## Lipids of human TL-Om1 adult T-cell leukemia cells (negative-ion lipidomics)

TL-Om1 is a cell line established from a patient with adult T-cell leukemia, a cancer driven by HTLV-1 infection of CD4 T cells. Washed cell pellets were extracted with methyl tert-butyl ether/methanol, and lipids were measured by reverse-phase LC-MS in negative-ion mode.

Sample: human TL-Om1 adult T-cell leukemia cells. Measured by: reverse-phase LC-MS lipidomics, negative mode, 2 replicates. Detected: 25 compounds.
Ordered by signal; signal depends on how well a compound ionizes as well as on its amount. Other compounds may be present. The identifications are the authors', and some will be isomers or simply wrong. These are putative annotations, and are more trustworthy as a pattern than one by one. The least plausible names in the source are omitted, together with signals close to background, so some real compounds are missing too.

PE 18:0_18:1; PE 16:0_18:1; PE 18:0_18:2; PE 18:1_22:6; Cer 18:1;O2/24:0; Cer 18:0;O2/16:0; PI 18:1_20:4; LPE 18:1; CL 16:0_18:0_18:1_18:2; Cer 18:1;O2/22:0; LPE P-16:0; Cer 18:0;O2/22:0; CL 16:0_16:0_18:1_18:2; UDP-N-acetylglucosamine; FA 22:4; PS 18:1_18:1; Cer 18:1;O2/20:0; PE P-18:0/22:6; LPC 20:4; GM3 18:1;O2/16:0; Cer 18:1;O2/14:0; LPC 22:5; CL 16:0_16:0_18:2_18:2.
CL 18:0_18:1_18:2_20:4; LPC O-18:1.

The list is headed by phosphatidylethanolamines. The main ceramides follow, including a dihydroceramide. Choline-containing lipids are weakly ionized in negative mode and appear only near the bottom.